# PE O-18:1_16:0

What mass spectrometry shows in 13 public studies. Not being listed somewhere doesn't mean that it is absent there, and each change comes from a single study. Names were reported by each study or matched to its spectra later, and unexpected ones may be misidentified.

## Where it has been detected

- blood serum (Homo sapiens) [2 studies]
- colorectal tumor (Homo sapiens) [1 study]
- breast cancer xenograft (Homo sapiens with Mus musculus with Gallus gallus) [1 study]
- breast cancer xenograft (Homo sapiens with Mus musculus) [1 study]
- LIM1215 cells (Homo sapiens) [1 study]
- NCI-H460 cells (Homo sapiens) [1 study]
- OVCAR-8 cells (Homo sapiens) [1 study]
- 786-O cells (Homo sapiens) [1 study]
- heart (Mus musculus) [1 study]
- bone marrow-derived osteoclasts (Mus musculus) [1 study]
- spleen B cells (Mus musculus) [1 study]
- skin (Mus musculus) [1 study]
- kidney (Mus musculus) [1 study]

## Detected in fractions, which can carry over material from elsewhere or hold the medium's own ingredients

- brain, synaptic junctions (Mus musculus) [1 study]